Title: Metabolite levels across the wood-forming zone of aspen (Populus tremula) stems: phloem, cambium, expanding and mature xylem

Thin tangential cryosections were cut across stems of mature aspen trees of a single clone, from the phloem through the cambium and the zone of expanding xylem cells into mature, lignifying xylem. Each zone was profiled by reversed-phase liquid chromatography-mass spectrometry in positive ion mode. Wood forms in this sequence: the cambium divides, its derivatives expand, then lay down secondary walls that lignify before the cells die.

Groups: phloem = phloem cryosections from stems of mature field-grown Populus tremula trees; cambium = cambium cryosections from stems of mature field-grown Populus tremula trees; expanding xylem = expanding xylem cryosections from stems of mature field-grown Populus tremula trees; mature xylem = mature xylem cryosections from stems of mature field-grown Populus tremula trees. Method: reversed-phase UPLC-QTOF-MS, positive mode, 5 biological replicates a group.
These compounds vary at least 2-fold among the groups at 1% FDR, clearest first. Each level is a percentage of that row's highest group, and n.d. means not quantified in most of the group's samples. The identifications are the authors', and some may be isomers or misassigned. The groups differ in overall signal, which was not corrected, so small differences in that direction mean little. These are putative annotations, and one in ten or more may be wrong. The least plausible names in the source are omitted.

molecule	phloem	cambium	expanding xylem	mature xylem
G(8-O-4)G(8-O-4)S(8-O-4)S'	13	<1	<1	100
G(8-O-4)G(8-O-4)S(8-5)G	3	<1	<1	100
Feruloylsalicyloylsalicin or 5-Hydroxyconiferyltremuloidin	100	<1	2	<1
Salicylic acid salicyl-6-hydroxy-2-cyclohexen-on-oyl ester	29	<1	<1	100
Grandidentoside	100	21	3	<1
G(t8-O-4)S(8-8)G	4	<1	<1	100
Tremulacin	100	11	2	<1
Salicortin	100	20	1	<1
Sinapoylsalicin	100	1	<1	<1
Catechin	100	13	3	<1
G(t8-O-4)G(8-5)G	37	2	1	100
Trichocarposide	100	6	10	<1
G(8-O-4)G	19	4	3	100
4'-O-Caffeoylsalicin	100	3	4	<1
Salicylic acid glucoside	100	17	11	4
5-Hydroxyconiferaldehyde arabinopyranosyl-(1-6)-glucopyranoside	100	16	10	3
G(t8-O-4)S(8-O-4)S	16	8	5	100
Tremuloidin	100	9	3	3
Hydroxybenzoic acid	100	2	4	14
Gentisic acid 2-O-glucoside	6	58	100	24
DGDG 18:2_18:2	11	20	100	81
Syringic acid glucoside	8	48	100	37
Vanillic acid glucoside	8	47	100	44
LPE 18:2	35	97	100	17
Salirepin	14	30	41	100
LPE 16:0	19	83	100	28
Salicin	81	100	34	23
MGDG 18:2_18:3	65	24	28	100
PE 18:2_18:2	34	41	100	18
DGDG 18:2_18:3	36	28	67	100
DGDG 16:0_18:3	22	25	93	100
MGDG 18:2_18:2	64	37	33	100

Poplar phenolic glycosides (salicinoids) such as salicortin, tremulacin, tremuloidin and grandidentoside are highest in phloem and fall steeply towards the xylem, consistent with the bark being their main store. Oligolignols peak in mature xylem, matching where lignification takes place. Phenolic acid glucosides (syringic, vanillic and gentisic) and membrane phospholipids (LPE, PE) peak in expanding xylem. The outer sections, labelled phloem, may also include other bark tissues.